== Fecal metabolites of AOM/DSS-treated female C57BL/6J mice given Faecalibacterium prausnitzii (positive-mode LC-MS) ==

Female C57BL/6J mice with AOM/DSS-induced colorectal tumours received the butyrate-producing commensal Faecalibacterium prausnitzii, and their feces were collected. Fecal extracts were analysed by untargeted reverse-phase LC-MS in positive ion mode, which favours amines, peptides and other basic metabolites.

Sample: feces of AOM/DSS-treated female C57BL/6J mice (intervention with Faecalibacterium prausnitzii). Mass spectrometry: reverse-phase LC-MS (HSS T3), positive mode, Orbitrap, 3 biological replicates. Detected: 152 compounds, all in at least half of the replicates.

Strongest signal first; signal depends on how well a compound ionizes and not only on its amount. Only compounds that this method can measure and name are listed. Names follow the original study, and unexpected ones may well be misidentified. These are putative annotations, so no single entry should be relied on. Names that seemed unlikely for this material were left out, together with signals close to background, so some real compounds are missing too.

- Picolinic acid
- Leucine
- Hypoxanthine
- 2-Piperidone
- Proline
- N8-Acetylspermidine
- Linoleoyl ethanolamide
- 5-Aminovaleric acid betaine
- Ile-Pro
- Cer 18:1;O2/16:0
- LPC 18:2
- Ile-Val
- 12-Ketochenodeoxycholic acid
- Taurine
- LPC 16:0
- Sphinganine
- Leu-Leu
- N-Acetylglucosamine
- Pantothenic acid
- Sphingosine
- Phytosphingosine
- Glutamic acid
- 7alpha-Hydroxy-3-oxo-5beta-cholan-24-oic acid
- Guanine
- Deoxycarnitine
- Thr-Ile
- Phe-Pro
- Ser-Ile
- Citrulline
- Val-Val
- Leu-Val
- Val-Pro
- Gly-Ile
- N6-Acetyllysine
- Ala-Leu
- MG 16:0
- Leu-Pro
- Carnitine
- Ile-Thr
- Gly-Leu
- Lysine
- Leu-Phe
- Protoporphyrin IX
- Creatine
- Lys-Gly
- Chenodeoxycholic acid
- Thr-Pro
- Glu-Val
- Lys-Ile
- Arginine
- Cytosine
- CAR 18:1
- PC 34:1
- N-Acetylcadaverine
- Lys-Val
- Ile-Arg
- Leu-His
- Methionine
- Palmitoylethanolamide
- Leu-Glu
- SM 18:1;O2/16:0
- Creatinine
- Ile-Gln
- Riboflavin
- Val-Phe
- N-Acetylarginine
- 4-Guanidinobutanoic acid
- Gly-Pro
- Ile-Glu
- Gly-Phe
- PC 16:0_18:1
- Tyr-Pro
- Spermidine
- Ile-Trp
- CAR 14:0
- Glu-Pro
- Thymine
- Histidine
- Ile-Leu
- CAR 2:0
- Stercobilin
- PC 18:0_20:4
- N-Acetylputrescine
- Leu-Tyr
- Glu-Leu
- Asp-Leu
- CAR 18:2
- 4-Pyridoxic acid
- Pro-Gln
- Arg-Ile
- Tyr-Val
- Phe-Val
- Lys-Leu
- Phe-Ala
- 1-Methylnicotinamide
- Ile-Tyr
- Glu-Met
- gamma-Glu-Leu
- Thr-Lys
- Lys-Tyr
- Stachydrine
- Met-Val
- LPC 18:1
- Trp-Pro
- Val-Trp
- Xanthine
- CAR 16:1
- 5'-Methylthioadenosine
- Nicotinamide
- gamma-Glu-Ala
- Thr-Phe
- Ser-Phe
- Tyr-Leu
- Deoxycytidine
- Cyclo(Leu-Phe)
- Leu-Met
- Taurocholic acid
- Diaminopimelic acid
- CAR 14:1
- Rhamnose
- Lys-Ser
- Trp-Glu
- Ile-Met
- Asp-Phe
- Thr-Gln
- Pyridoxamine
- GABA
- Cyclo(Leu-Pro)
- Saccharopine
- Campesterol
- Kynurenine
- Soyasaponin I
- Gln-Ala
- gamma-Glu-Phe
- Tyr-Ile
- Gly-Hyp
- Cyclo(Pro-Val)
- Asn-Phe
- Trp-Ala
- Indole
- Cytidine
- Phe-Phe
- CAR 3:0
- Arg-Phe
- Tyr-Phe
- MG 18:1
- Thr-Gly
- CAR 12:0
- Phenylpyruvic acid
- Biliverdin IX alpha
- CAR 5:0
- LPC 22:6

Many dipeptides are detected, consistent with bacterial protein breakdown in the gut. Lysine-derived microbial products such as 2-piperidone and 5-aminovaleric acid betaine rank high alongside picolinic acid. Stercobilin, a bacterial breakdown product of bilirubin, is also detected.